# PE 18:0_22:3

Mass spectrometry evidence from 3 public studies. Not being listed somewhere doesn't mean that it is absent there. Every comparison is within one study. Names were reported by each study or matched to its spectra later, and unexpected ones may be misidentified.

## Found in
  SH-SY5Y cells (Homo sapiens) [1 study]
  retina (Mus musculus) [1 study]

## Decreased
  TOFA plus erastin vs erastin alone (8 h), in SV40 large T-immortalized mouse embryonic fibroblasts: 1.6x (n=3)